**2-Hydroxyoctanoic acid**

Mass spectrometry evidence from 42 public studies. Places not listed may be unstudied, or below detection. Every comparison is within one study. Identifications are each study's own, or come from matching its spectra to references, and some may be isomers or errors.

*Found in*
blood plasma (Homo sapiens) [15 studies]
blood serum (Mus musculus) [7 studies]
blood serum (Homo sapiens) [6 studies]
blood plasma (Mus musculus) [3 studies]
feces (Homo sapiens) [2 studies]
whole body (Drosophila melanogaster) [1 study]
colostrum (Homo sapiens) [1 study]
bronchial epithelial lining fluid (Homo sapiens) [1 study]
patient-derived xenograft tumor (Homo sapiens with Mus musculus) [1 study]
breast tumor (Homo sapiens) [1 study]
skeletal muscle (Homo sapiens) [1 study]
glioblastoma xenograft (Homo sapiens with Mus musculus) [1 study]
placenta (Mus musculus) [1 study]
fetal serum (Mus musculus) [1 study]
striatum (Mus musculus) [1 study]
brain (Mus musculus) [1 study]
liver (Mus musculus) [1 study]
blood serum (Rattus norvegicus) [1 study]
blood serum (Sus scrofa) [1 study]
supragingival dental plaque (microbial community with Homo sapiens) [1 study]

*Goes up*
human EDTA blood plasma from adults in HLA-identical sibling stem cell transplant pairs; transplant recipients without GVHD (day 90) vs healthy sibling donors: 2.3x (n=30)
human EDTA blood plasma from adults in HLA-identical sibling stem cell transplant pairs; transplant recipients at acute GVHD onset vs healthy sibling donors: 3.2x (n=26)
bodies (thorax and abdomen) of adult male Drosophila melanogaster (w1118CS); high sugar diet (7 days) vs control diet, both fasted: 1.8x (n=5)
bodies (thorax and abdomen) of adult male Drosophila melanogaster (w1118CS); high sugar diet (7 days) vs control diet, both refed with glucose: 1.9x (n=5)

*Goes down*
blood serum of 24-week-old FVB mice; high-fat diet vs control diet, both Hi-MYC: 1.7x (n=6)
blood serum of 87-week-old female C57BL/6J mice; calorie restriction in two meals (fasted overnight) vs ad libitum feeding (not fasted): 1.6x (n=8)